**3'-Dephospho-acetyl-CoA**

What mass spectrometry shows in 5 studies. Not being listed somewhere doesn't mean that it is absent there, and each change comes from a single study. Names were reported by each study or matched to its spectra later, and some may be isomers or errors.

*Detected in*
• brain (Mus musculus): 2 studies
• patient-derived xenograft tumor (Homo sapiens with Mus musculus): 1 study
• cerebral cortex (Mus musculus): 1 study
• heart (Mus musculus): 1 study

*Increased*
• ERRα knockout vs wild type — hearts of 15-week-old male FVB mice — 1.5x (n=8)
• ErbB2 knock-in plus ERRα knockout vs wild type — hearts of 15-week-old male FVB mice — 3x (n=8)

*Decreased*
• stroke ipsilateral vs sham, 1 day — brain tissue (cortex, hippocampus and thalamus) of male C57BL/6J mice — 1.7x (n=6)